Title: Small molecules in human pancreatic islets from multi-organ donors (negative-mode LC-MS)

Human pancreatic islets isolated from deceased donors with normal glucose control, pre-diabetes or type 2 diabetes were extracted and analysed by reversed-phase liquid chromatography–mass spectrometry in negative ion mode. Negative mode favours acidic molecules such as fatty acids and phospholipids with ethanolamine head groups.

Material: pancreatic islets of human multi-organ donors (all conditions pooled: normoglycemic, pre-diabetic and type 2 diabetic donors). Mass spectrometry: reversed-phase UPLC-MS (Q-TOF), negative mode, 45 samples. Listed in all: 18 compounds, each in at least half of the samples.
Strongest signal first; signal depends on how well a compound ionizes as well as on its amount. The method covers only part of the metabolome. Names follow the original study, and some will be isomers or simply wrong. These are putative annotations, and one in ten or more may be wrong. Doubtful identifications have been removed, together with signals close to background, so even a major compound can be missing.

rank,name,found in
1,LPC 16:0,45/45
2,LPE 18:0,45/45
3,LPC 18:1,45/45
4,LPE 18:1,45/45
5,LPC 18:0,45/45
6,LPE 16:0,45/45
7,Arachidonic acid,45/45
8,Pyroglutamic acid,45/45
9,Tyrosine,45/45
10,Leucine,45/45
11,LPE 18:2,45/45
12,Ketoleucine,43/45
13,LPC 17:0,45/45
14,LPC 14:0,45/45
15,LPC O-16:0,45/45
16,Pantothenic acid,45/45
17,Sebacic acid,45/45
18,Palmitoleic acid,45/45

Lysophosphatidylcholines and lysophosphatidylethanolamines with 16- and 18-carbon chains make up most of the top of the list. Free arachidonic acid, a precursor of signalling lipids, also ranks fairly high. Ketoleucine, the keto acid derived from leucine breakdown, is present, as is leucine itself. The 45 samples come from 43 donors, so a few donors contribute more than one sample.